## 6-O-Galloylglucose

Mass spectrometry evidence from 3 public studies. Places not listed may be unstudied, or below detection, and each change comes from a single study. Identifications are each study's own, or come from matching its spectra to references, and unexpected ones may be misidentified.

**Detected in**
leaf (Camellia sinensis) | 1 study
root (Fragaria x ananassa) | 1 study
cane (Vitis vinifera) | 1 study